**2-Hydroxylauric acid**

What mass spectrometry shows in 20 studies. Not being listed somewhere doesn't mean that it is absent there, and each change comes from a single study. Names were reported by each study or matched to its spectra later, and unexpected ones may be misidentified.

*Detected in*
- blood plasma (Homo sapiens)  7 studies
- blood serum (Homo sapiens)  4 studies
- feces (Homo sapiens)  3 studies
- colostrum (Homo sapiens)  1 study
- bronchial epithelial lining fluid (Homo sapiens)  1 study
- nasal lavage fluid (Homo sapiens)  1 study
- sputum (Homo sapiens)  1 study
- breast milk (Homo sapiens)  1 study
- glioblastoma xenograft (Homo sapiens with Mus musculus)  1 study
- cecal contents (Mus musculus)  1 study
- striatum (Mus musculus)  1 study
- cultured cells (Pseudomonas aeruginosa)  1 study
- cecal content (Rattus norvegicus)  1 study

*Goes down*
- natural bodybuilders vs untrained men, at rest — venous blood serum of healthy adult men — 1.9× (n=7)